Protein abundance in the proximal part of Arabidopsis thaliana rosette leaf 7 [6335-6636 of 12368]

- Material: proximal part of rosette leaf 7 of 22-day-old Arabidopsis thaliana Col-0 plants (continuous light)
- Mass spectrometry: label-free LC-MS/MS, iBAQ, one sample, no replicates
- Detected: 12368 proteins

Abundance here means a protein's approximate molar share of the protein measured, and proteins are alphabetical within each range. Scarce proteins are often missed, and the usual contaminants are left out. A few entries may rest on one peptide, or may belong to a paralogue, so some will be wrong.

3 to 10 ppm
- ABCD1, ABC transporter D family member 1
- ADF5, Actin-depolymerizing factor 5
- ADF6, Actin-depolymerizing factor 6
- AFB3, Protein AUXIN SIGNALING F-BOX 3
- AFPH2, AFP homolog 2
- AGD14, Probable ADP-ribosylation factor GTPase-activating protein AGD14
- AHL9, AT-hook motif nuclear-localized protein 9
- AHP3, Histidine-containing phosphotransfer protein 3
- AL6, PHD finger protein ALFIN-LIKE 6
- ALA3, Phospholipid-transporting ATPase 3
- ALT2, Acyl-acyl carrier protein thioesterase ATL2, chloroplastic
- ANL2, Homeobox-leucine zipper protein ANTHOCYANINLESS 2
- APF1, Aspartyl protease family protein 1
- APX5, L-ascorbate peroxidase 5, peroxisomal
- ARAC1, Rac-like GTP-binding protein ARAC1
- ARID3, AT-rich interactive domain-containing protein 3
- ARID4, AT-rich interactive domain-containing protein 4
- ARR15, Two-component response regulator ARR15
- ARR4, Two-component response regulator ARR4
- ASHR2, Histone-lysine N-methyltransferase ASHR2
- ASK8, Shaggy-related protein kinase theta
- At1g02470, Polyketide cyclase/dehydrase and lipid transport superfamily protein
- At1g04800, At1g04800
- At1g04990, Zinc finger CCCH domain-containing protein 3
- At1g10640, Polygalacturonase
- At1g11050, Probable receptor-like protein kinase At1g11050
- At1g12760, E3 ubiquitin-protein ligase At1g12760
- At1g14060, (thale cress) hypothetical protein
- At1g14620, Large ribosomal subunit protein mL46
- At1g19370, F18O14.9
- At1g20430, Uncharacterized protein
- At1g22060, Sporulation-specific protein
- At1g22970, Cyclin-D1-binding protein
- At1g27430, GYF domain-containing protein
- AT1G28530
- At1g42480, TLR4 regulator/MIR-interacting MSAP protein
- At1g45150, Alpha-1,6-mannosyl-glycoprotein 2-beta-N-acetylglucosaminyltransferase
- At1g51580, (thale cress) hypothetical protein
- At1g53440, Probable LRR receptor-like serine/threonine-protein kinase At1g53440
- At1g54610, Probable serine/threonine-protein kinase At1g54610
- At1g54790, GDSL esterase/lipase At1g54790
- At1g55265, Uncharacterized protein
- At1g56630, Fungal lipase-type domain-containing protein
- At1g56660, Uncharacterized protein
- At1g59520, (thale cress) hypothetical protein
- At1g65560, Zinc-binding dehydrogenase family protein
- At1g67410, Exostosin family protein
- At1g69523, At1g69520/F10D13_17
- At1g72170, MICOS complex subunit Mic10
- At1g73750, Alpha/beta hydrolase family protein
- At1g74530, At1g74530
- At1g75170, Sec14p-like phosphatidylinositol transfer family protein
- At2g03270, DNA helicase
- At2g03430, Putative ankyrin
- At2g05790, glucan endo-1,3-beta-D-glucosidase
- At2g16230, glucan endo-1,3-beta-D-glucosidase
- At2g17033, Pentatricopeptide repeat-containing protein At2g17033
- At2g18400, Putative ribosomal protein L6
- AT2G23300
- At2g24690, B3 domain-containing protein REM-like 1
- At2g28450, Zinc finger CCCH domain-containing protein 24
- At2g31740, S-adenosyl-L-methionine-dependent methyltransferases superfamily protein
- At2g37680, Glucose-induced degradation-like protein
- At2g38680, 5'-nucleotidase
- At2g38790, Uncharacterized protein At2g38790
- At2g39270, Probable adenylate kinase 6, chloroplastic
- At2g39500, Transmembrane protein
- At2g40815, Calcium-dependent lipid-binding (CaLB domain) family protein
- AT2G45730
- At2g46080, (thale cress) hypothetical protein
- At2g46560, Uncharacterized protein At2g46560
- At3g01380, GPI ethanolamine phosphate transferase 1
- At3g02220, Small acidic-like protein
- At3g03305, Putative metallophosphoesterase At3g03305
- At3g04210, Disease resistance like protein
- At3g04470, Uncharacterized protein At3g04470
- At3g04710, (thale cress) hypothetical protein
- At3g05500, REF/SRPP-like protein At3g05500
- At3g06620, non-specific serine/threonine protein kinase
- At3g08960, ARM repeat superfamily protein
- AT3G13180
- At3g17300, (thale cress) hypothetical protein
- At3g19120, AT3g19120/MVI11_3
- At3g19740, P-loop containing nucleoside triphosphate hydrolases superfamily protein
- At3g19870, AP-5 complex subunit beta-like protein
- At3g20720, Amino-terminal region of chorein
- At3g22120, Hydrophobic seed protein domain-containing protein
- AT3G26780
- At3g27050, AT3g27050/MOJ10_14
- At3g27340, Myb domain protein
- At3g27610, At3g27610
- At3g42950, Polygalacturonase
- At3g45620, Transducin/WD40 repeat-like superfamily protein
- At3g47010, Glycosyl hydrolase family protein
- At3g47910, USP domain-containing protein
- At3g50370, Uncharacterized protein
- At3g51580, (thale cress) hypothetical protein
- At3g60510, 3-hydroxyisobutyryl-CoA hydrolase-like protein 1, mitochondrial
- At3g61770, (thale cress) hypothetical protein
- At3g63510, tRNA-dihydrouridine synthase
- At4g01860, At4g01860
- At4g01995, Beta-carotene isomerase D27
- At4g02405, S-adenosyl-L-methionine-dependent methyltransferases superfamily protein
- At4g10730, Uncharacterized protein AT4g10730
- At4g11270, Uncharacterized protein At4g11270
- At4g15620, CASP-like protein 1E2
- At4g15640, Adenylyl cyclase
- At4g17940, Uncharacterized protein AT4g17940
- At4g18372, Small nuclear ribonucleoprotein family protein
- At4g19185, WAT1-related protein At4g19185
- At4g20060, Uncharacterized protein
- At4g20330, Transcription initiation factor IIE subunit beta
- At4g20720, GD3B
- At4g23500, Pectin lyase-like superfamily protein
- At4g23760, CHCH domain-containing protein
- At4g25660, At4g25660
- At4g33490, Eukaryotic aspartyl protease family protein
- At4g37480, (thale cress) hypothetical protein
- At4g37660, AT4g37660/F19F18_150
- At4g38260, (thale cress) hypothetical protein
- At5g04060, Probable methyltransferase PMT7
- At5g05570, V-SNARE coiled-coil homology domain-containing protein
- At5g07060, Zinc finger CCCH domain-containing protein 53
- At5g10290, Probable LRR receptor-like serine/threonine-protein kinase At5g10290
- At5g10630, Uncharacterized protein At5g10630
- At5g13360, Auxin-responsive GH3 family protein
- At5g14210, Protein kinase domain-containing protein
- At5g15270, RNA-binding KH domain-containing protein
- At5g15680, (thale cress) hypothetical protein
- At5g16210, AT5g16210/T21H19_130
- At5g18760, At5g18760
- At5g19900, PRLI-interacting factor A
- At5g20190, Tetratricopeptide repeat (TPR)-like superfamily protein
- At5g23510, Uncharacterized protein
- At5g24810, ABC1 family protein
- At5g27290, Stress regulated protein
- At5g37400, Uncharacterized protein At5g37400
- AT5G38340
- AT5G38600
- At5g40670, Cystinosin homolog
- At5g45310, AT5g45310/K9E15_9
- At5g46620, (thale cress) hypothetical protein
- AT5G46840
- AT5G51410
- At5g52620, Putative F-box protein At5g52620
- At5g53310, (thale cress) hypothetical protein
- At5g54630, At5g54630
- At5g56140, KH domain-containing protein At5g56140
- AT5G62030
- At5g62290, Chloride conductance regulatory protein ICln
- At5g62650, Tic22-like family protein
- At5g64090, Hyccin
- At5g66240, Uncharacterized protein
- ATRPAC42
- AUG4, AUGMIN subunit 4
- AZG1, Adenine/guanine permease AZG1
- B'BETA, Serine/threonine protein phosphatase 2A 57 kDa regulatory subunit B' beta isoform
- B3GALT14, Probable beta-1,3-galactosyltransferase 14
- BAG3, BAG family molecular chaperone regulator 3
- BET11, Bet1-like SNARE 1-1
- BIO3-BIO1, Bifunctional dethiobiotin synthetase/7,8-diamino-pelargonic acid aminotransferase, mitochondrial
- BZIP25, Basic leucine zipper 25
- CAN2, Staphylococcal-like nuclease CAN2
- CAX2, Vacuolar cation/proton exchanger 2
- CBP20, Nuclear cap-binding protein subunit 2
- CDC48E, Cell division control protein 48 homolog E
- CDS2, Phosphatidate cytidylyltransferase 2
- CEL1, Endoglucanase 8
- CEPR1, Receptor protein-tyrosine kinase CEPR1
- CEPR2, Receptor protein-tyrosine kinase CEPR2
- CER26L, Protein ECERIFERUM 26-like
- CID7, Polyadenylate-binding protein-interacting protein 7
- CKL12, Casein kinase 1-like protein 12
- CLPX2, CLP protease regulatory subunit CLPX2, mitochondrial
- CML9, Calmodulin-like protein 9
- COPT2, Copper transporter 2
- COQ5, 2-methoxy-6-polyprenyl-1,4-benzoquinol methylase, mitochondrial
- CPK24, Calcium-dependent protein kinase 24
- CRCK3, Calmodulin-binding receptor-like cytoplasmic kinase 3
- CYP71A23, Cytochrome P450 71A23
- CYP89A9, Cytochrome P450 89A9
- DES1, Bifunctional cystathionine gamma-lyase/cysteine synthase
- DIR1, Putative lipid-transfer protein DIR1
- DIR21, Dirigent protein 21
- DLO1, Protein DMR6-LIKE OXYGENASE 1
- DXO1, NAD-capped RNA hydrolase DXO1
- EDA30, Protein EMBRYO SAC DEVELOPMENT ARREST 30
- EDR2, Protein ENHANCED DISEASE RESISTANCE 2
- FOX3, Berberine bridge enzyme-like 5
- FUT13, Alpha-(1,4)-fucosyltransferase
- GH3.10, Indole-3-acetic acid-amido synthetase GH3.10
- GNAT3, GCN5-related N-acetyltransferase 3, chloroplastic
- GRF11, 14-3-3-like protein GF14 omicron
- GSTF4, Glutathione S-transferase F4
- GULLO3, L-gulonolactone oxidase 3
- HAB1, Protein phosphatase 2C 16
- HDA2, Histone deacetylase 2
- HIPP06, Heavy metal-associated isoprenylated plant protein 6
- HIPP13, Heavy metal-associated isoprenylated plant protein 13
- HMGB1, High mobility group B protein 1
- HRD1B, ERAD-associated E3 ubiquitin-protein ligase HRD1B
- HSCB, Iron-sulfur cluster co-chaperone protein HscB homolog
- HSP21.7, 21.7 kDa class VI heat shock protein
- HUA1, Zinc finger CCCH domain-containing protein 37
- ICR3, Interactor of constitutive active ROPs 3
- ILL3, IAA-amino acid hydrolase ILR1-like 3
- INH3, Protein phosphatase 1 regulatory subunit INH3
- INT1, Inositol transporter 1
- INVA, Alkaline/neutral invertase A, mitochondrial
- KINUA, Kinesin-like protein KIN-UA
- KO, Ent-kaurene oxidase, chloroplastic
- KOR2, Endoglucanase 7
- KTI6, Kunitz trypsin inhibitor 6
- LARP6C, La-related protein 6C
- LCBK1, Sphingoid long-chain bases kinase 1
- LIG1, DNA ligase 1
- MCM6, DNA replication licensing factor MCM6
- MES7, Methylesterase 7
- MGP4, UDP-D-xylose:L-fucose alpha-1,3-D-xylosyltransferase MGP4
- MOS1, Protein MODIFIER OF SNC1 1
- MSI3, WD-40 repeat-containing protein MSI3
- MSI5, WD-40 repeat-containing protein MSI5
- MYB5, Transcription repressor MYB5
- NAT12, Nucleobase-ascorbate transporter 12
- NEK7, Serine/threonine-protein kinase Nek7
- NHL2, NDR1/HIN1-like protein 2
- NOP2C, rRNA (cytosine-C(5))-methyltransferase NOP2C
- NPF5.10, Protein NRT1/ PTR FAMILY 5.10
- NUP160, Nuclear pore complex protein NUP160
- NUP50B, Nuclear pore complex protein NUP50B
- OFUT35, O-fucosyltransferase 35
- OFUT36, O-fucosyltransferase 36
- OPT4, Oligopeptide transporter 4
- OXA1L, Mitochondrial inner membrane protein OXA1-like
- PAP20, Probable purple acid phosphatase 20
- PCMP-A6, Pentatricopeptide repeat-containing protein At3g26630, chloroplastic
- PDIL1-5, Protein disulfide isomerase-like 1-5
- PER19, Peroxidase 19
- PHOX1, Protein PHOX1
- PLDGAMMA3, Phospholipase D gamma 3
- PMIR1, Protein PLASTID MOVEMENT IMPAIRED 1-RELATED 1
- PNM1, Small ribosomal subunit protein mL104 (rPPR9)
- POT4, Potassium transporter 4
- PP16-1, 16 kDa phloem protein 1
- PPR336, Small ribosomal subunit protein mS86 (rPPR1)
- PRDA1, Protein PEP-RELATED DEVELOPMENT ARRESTED 1, chloroplastic
- PRT6, E3 ubiquitin-protein ligase PRT6
- PSI3, Protein PSK SIMULATOR 3
- PTB, Polypyrimidine tract-binding protein homolog 1
- QRT3, Polygalacturonase QRT3
- QSOX1, Sulfhydryl oxidase 1
- RBL15, Rhomboid-like protein 15
- RBL3, RHOMBOID-like protein 3
- RBL4, RHOMBOID-like protein 4
- RBM25, RNA-binding motif protein 25
- RGLG5, E3 ubiquitin-protein ligase RGLG5
- RGTB1, Geranylgeranyl transferase type-2 subunit beta 1
- RH5, DEAD-box ATP-dependent RNA helicase 5
- RIBF2, FAD synthetase 2, chloroplastic
- RPA3B, Replication protein A 14 kDa subunit B
- RPL3B, Large ribosomal subunit protein uL3m
- RRP4, Exosome complex component RRP4 homolog
- RRP5, rRNA biogenesis protein RRP5
- SAG101, Senescence-associated carboxylesterase 101
- SBT1.5, Subtilisin-like protease SBT1.5
- SBT2.2, Subtilisin-like protease SBT2.2
- SCRL10, Defensin-like protein 242
- SEI2, Seipin-2
- SIS8, Probable serine/threonine-protein kinase SIS8
- SMU2, Suppressor of mec-8 and unc-52 protein homolog 2
- SNL2, Paired amphipathic helix protein Sin3-like 2
- SRK2B, Serine/threonine-protein kinase SRK2B
- SRT2, NAD-dependent protein deacylase SRT2
- STR8, Rhodanese-like domain-containing protein 8, chloroplastic
- SUN3, SUN domain-containing protein 3
- SUVH3, Histone-lysine N-methyltransferase, H3 lysine-9 specific SUVH3
- SWAP1, SUPPRESSOR-OF-WHITE-APRICOT/SURP RNA-binding domain containing protein 1
- SWEET17, Bidirectional sugar transporter SWEET17
- TBR, Protein trichome birefringence
- TET3, Tetraspanin-3
- TIC, Protein TIME FOR COFFEE
- TMN6, Transmembrane 9 superfamily member 6
- TON1B, Protein TONNEAU 1b
- TOP1A, DNA topoisomerase 1 alpha
- TOR1, Microtubule-associated protein TORTIFOLIA1
- TPR1, Topless-related protein 1
- TPR2
- TRM10
- UBC16, Probable ubiquitin-conjugating enzyme E2 16
- UGT71B5, UDP-glycosyltransferase 71B5
- UGT85A5, UDP-glycosyltransferase 85A5
- UPF2, Regulator of nonsense transcripts UPF2
- UPF3, Regulator of nonsense transcripts UPF3
- VIP4, Protein LEO1 homolog
- WDR12, Ribosome biogenesis protein WDR12 homolog
- WDR55, WD repeat-containing protein 55
- WNK1, Serine/threonine-protein kinase WNK1
- XBAT35, Putative E3 ubiquitin-protein ligase XBAT35
- XEG113, Arabinosyltransferase XEG113
- XTH9, Xyloglucan endotransglucosylase/hydrolase protein 9
- XYN2, Endo-1,4-beta-xylanase 2
- ZHD9, Zinc-finger homeodomain protein 9